## Small molecules in serum of healthy women, HILIC LC-MS negative mode

Fasting morning serum was collected from healthy women who served as controls in a breast cancer study. Metabolites were extracted with acetonitrile and methanol and profiled by hydrophilic-interaction chromatography with high-resolution mass spectrometry in negative ion mode, which favours acids, sulfates and other anions.

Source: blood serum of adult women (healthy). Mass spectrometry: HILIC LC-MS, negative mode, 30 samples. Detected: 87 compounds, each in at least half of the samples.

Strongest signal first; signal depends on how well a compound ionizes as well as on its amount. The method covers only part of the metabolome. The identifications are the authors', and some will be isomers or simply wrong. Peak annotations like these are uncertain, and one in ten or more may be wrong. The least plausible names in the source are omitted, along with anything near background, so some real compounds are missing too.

| rank | compound |
| --- | --- |
| 1 | p-Cresol sulfate |
| 2 | 3-Methyl-2-oxovaleric acid |
| 3 | Oleic acid |
| 4 | Palmitic acid |
| 5 | Dehydroepiandrosterone sulfate |
| 6 | Indoxyl sulfate |
| 7 | 3-Methyl-2-oxobutanoic acid |
| 8 | Androsterone sulfate |
| 9 | Cholesterol sulfate |
| 10 | Palmitoleic acid |
| 11 | alpha-Linolenic acid |
| 12 | Creatinine |
| 13 | Taurine |
| 14 | Hypoxanthine |
| 15 | Arachidonic acid |
| 16 | Pyruvic acid |
| 17 | 2-Hydroxybutyric acid |
| 18 | Docosahexaenoic acid |
| 19 | 2-Oxobutanoic acid |
| 20 | Lauric acid |
| 21 | Pyroglutamic acid |
| 22 | Phenylalanine |
| 23 | alpha-Tocopherol |
| 24 | 3-Hydroxybutyric acid |
| 25 | Alanine |
| 26 | Hippuric acid |
| 27 | CMPF |
| 28 | Docosapentaenoic acid |
| 29 | 3-Hydroxydecanoic acid |
| 30 | Proline |
| 31 | 2-Hydroxyisocaproic acid |
| 32 | FA 20:2 |
| 33 | 3-Hydroxy-3-methylglutaric acid |
| 34 | 2-Methylbutyric acid |
| 35 | PE 16:0_18:2 |
| 36 | 3-Methoxy-4-hydroxyphenylglycol sulfate |
| 37 | Propionic acid |
| 38 | Capric acid |
| 39 | Tryptophan |
| 40 | Phenyllactic acid |
| 41 | Indole-3-propionic acid |
| 42 | Pseudouridine |
| 43 | LPE 18:1 |
| 44 | Uracil |
| 45 | Threonine |
| 46 | myo-Inositol |
| 47 | Arachidic acid |
| 48 | Inosine |
| 49 | Threonic acid |
| 50 | FA 24:1 |
| 51 | Xanthine |
| 52 | Indolelactic acid |
| 53 | Deoxycholic acid |
| 54 | Glyceric acid |
| 55 | Chenodeoxycholic acid |
| 56 | Succinic acid |
| 57 | Allantoin |
| 58 | Glycolic acid |
| 59 | Serine |
| 60 | Glutaric acid |
| 61 | Ascorbic acid |
| 62 | Glycine |
| 63 | N-Acetylalanine |
| 64 | Theophylline |
| 65 | Acetylglycine |
| 66 | N4-Acetylcytidine |
| 67 | 9,10-DiHOME |
| 68 | Citrulline |
| 69 | Hexadecanedioic acid |
| 70 | Lysine |
| 71 | N-Acetylmethionine |
| 72 | 4-Hydroxyproline |
| 73 | Tetradecanedioic acid |
| 74 | 7-Methylxanthine |
| 75 | Methionine |
| 76 | Phenylacetic acid |
| 77 | Glycocholic acid |
| 78 | Cytidine |
| 79 | Acesulfame |
| 80 | 4-Hydroxybenzoic acid |
| 81 | Cholic acid |
| 82 | Caproic acid |
| 83 | Azelaic acid |
| 84 | Kynurenic acid |
| 85 | Phenylacetylglycine |
| 86 | gamma-CEHC |
| 87 | Taurocholic acid |

Gut-microbial conjugates such as p-cresol sulfate and indoxyl sulfate rank near the top, alongside free fatty acids like oleic and palmitic acid and the adrenal steroid sulfates DHEA sulfate and androsterone sulfate. Branched-chain keto acids from isoleucine and valine breakdown also feature. Diet-derived compounds such as theophylline, hippuric acid and the sweetener acesulfame appear further down.